# Metabolite levels in dorsal skin and liver of nude mice given topical resveratrol in four bases or the bases alone

Resveratrol, a plant polyphenol, was applied at 1 mg to the dorsal skin of nude mice in one of four bases: ethanol, hydrophilic ointment, macrogol or carboxymethylcellulose gel. Control mice received each base alone. Four hours later, dorsal skin and liver were collected and profiled by LC-MS to see where resveratrol and its conjugates end up and whether host metabolism changes.

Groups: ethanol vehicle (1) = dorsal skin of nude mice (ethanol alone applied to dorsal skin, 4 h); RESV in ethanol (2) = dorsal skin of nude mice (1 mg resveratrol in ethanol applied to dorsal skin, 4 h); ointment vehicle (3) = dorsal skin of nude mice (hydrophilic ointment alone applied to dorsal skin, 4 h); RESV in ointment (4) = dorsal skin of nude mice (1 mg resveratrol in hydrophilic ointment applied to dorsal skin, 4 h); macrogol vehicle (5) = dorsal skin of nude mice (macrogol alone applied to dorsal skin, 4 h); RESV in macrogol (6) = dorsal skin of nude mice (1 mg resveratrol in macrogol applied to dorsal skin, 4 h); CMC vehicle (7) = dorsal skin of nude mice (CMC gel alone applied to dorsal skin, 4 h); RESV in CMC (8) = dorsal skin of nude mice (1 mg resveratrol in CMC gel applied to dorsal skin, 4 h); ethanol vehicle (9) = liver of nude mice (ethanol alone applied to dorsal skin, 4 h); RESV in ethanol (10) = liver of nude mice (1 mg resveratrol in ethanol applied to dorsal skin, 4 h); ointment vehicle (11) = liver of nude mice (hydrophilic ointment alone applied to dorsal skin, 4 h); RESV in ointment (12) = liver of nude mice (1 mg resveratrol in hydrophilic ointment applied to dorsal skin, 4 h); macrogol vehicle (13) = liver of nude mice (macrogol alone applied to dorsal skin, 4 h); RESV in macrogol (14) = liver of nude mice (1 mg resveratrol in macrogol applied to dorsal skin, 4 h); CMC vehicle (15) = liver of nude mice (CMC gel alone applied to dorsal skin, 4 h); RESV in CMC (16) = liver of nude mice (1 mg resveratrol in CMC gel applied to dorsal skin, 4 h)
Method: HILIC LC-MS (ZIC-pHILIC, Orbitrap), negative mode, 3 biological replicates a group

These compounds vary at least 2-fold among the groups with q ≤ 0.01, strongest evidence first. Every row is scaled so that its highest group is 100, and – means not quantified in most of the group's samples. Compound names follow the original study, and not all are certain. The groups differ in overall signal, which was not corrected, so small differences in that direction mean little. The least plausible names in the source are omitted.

Metabolite,ethanol vehicle (1),RESV in ethanol (2),ointment vehicle (3),RESV in ointment (4),macrogol vehicle (5),RESV in macrogol (6),CMC vehicle (7),RESV in CMC (8),ethanol vehicle (9),RESV in ethanol (10),ointment vehicle (11),RESV in ointment (12),macrogol vehicle (13),RESV in macrogol (14),CMC vehicle (15),RESV in CMC (16)
AMP,<1,<1,<1,<1,<1,<1,<1,<1,84,100,59,95,61,99,53,99
Arginine,88,95,80,73,95,100,74,84,1,1,<1,1,<1,<1,<1,<1
GMP,<1,<1,<1,<1,<1,<1,<1,<1,77,100,53,99,58,93,33,88
UMP,1,2,2,1,1,1,1,2,74,97,44,100,49,71,38,97
Gluconic acid,8,8,8,7,8,7,9,8,100,100,83,94,88,83,84,100
Serine,96,82,92,60,88,100,96,74,6,6,6,9,5,5,7,6
UDP-glucose,6,3,6,5,7,7,5,5,85,79,61,80,56,100,25,72
Nicotinamide,10,13,11,8,9,8,9,8,69,80,81,65,80,68,87,100
IMP,3,<1,1,1,2,2,2,2,60,81,54,100,49,72,23,84
Succinic acid,10,7,5,7,6,7,7,3,89,100,44,57,38,67,19,47
Glycerol 2-phosphate,12,10,10,10,12,13,10,10,81,95,64,100,74,87,38,80
Creatine,93,89,81,84,98,95,100,91,7,7,17,8,13,10,18,20
Phosphoglyceric acid,2,29,2,2,2,2,2,<1,48,51,13,53,34,100,13,42
Glutathione disulfide,9,10,10,11,11,13,10,7,91,80,73,100,67,80,19,63
Uric acid,91,96,95,93,92,87,99,100,13,13,16,11,12,20,26,25
Citric acid,77,81,77,81,100,80,85,82,32,25,21,35,25,22,19,19
Citramalic acid,90,100,66,74,47,78,53,65,22,21,22,9,27,7,17,22
Adenine,24,19,25,19,26,24,31,18,62,61,78,79,77,73,100,97
CTP,89,28,90,86,100,87,80,35,19,18,10,29,20,37,8,29
6-Phosphogluconic acid,14,11,12,10,12,11,15,15,89,92,69,100,56,88,21,60
Ergothioneine,18,15,12,11,13,12,16,13,44,54,61,46,59,36,100,80
ATP,21,8,19,15,19,20,14,10,76,74,46,100,69,100,20,82
S-Adenosylhomocysteine,25,28,31,29,25,23,24,22,73,79,81,100,71,72,77,79
CDP-choline,27,25,27,26,26,32,23,25,88,86,60,94,62,90,47,100
Asparagine,80,84,87,83,100,98,77,81,30,36,40,28,36,39,28,36
Sedoheptulose 7-phosphate,23,20,22,27,30,30,20,28,74,100,58,60,55,33,6,18
Guanosine,70,74,77,70,82,72,100,58,20,21,31,44,35,22,42,39
Ornithine,40,35,27,23,29,36,26,27,62,81,93,100,55,68,48,73
Histidine,27,35,32,25,29,32,36,32,57,63,100,58,59,50,84,70
UTP,36,12,39,30,40,37,29,13,57,61,41,99,75,100,25,68
GTP,37,22,34,30,41,40,28,19,84,70,47,100,71,97,22,71
Citrulline,82,100,68,62,80,83,84,70,18,24,29,34,42,23,87,53
Kynurenine,70,51,89,80,93,100,68,60,48,50,65,70,35,47,40,35
Methionine,34,53,44,42,42,40,44,33,61,73,63,84,54,55,100,82
N-Acetylornithine,100,96,97,76,77,90,74,67,63,74,41,46,52,44,42,45
Aspartic acid,71,80,80,85,90,100,74,91,52,49,91,43,50,40,73,46
Pantothenic acid,69,67,66,48,63,53,54,45,69,72,90,65,43,46,87,100

The main divide is between tissues. Nucleotide monophosphates (AMP, GMP, UMP, IMP), UDP-glucose, 6-phosphogluconic acid and glycerol 2-phosphate are far higher in liver. Arginine, serine, creatine and uric acid are far higher in skin, and arginine is near zero in liver. Nucleotide monophosphates rise quickly as ATP breaks down during dissection, so differences among liver groups in these compounds should be read cautiously.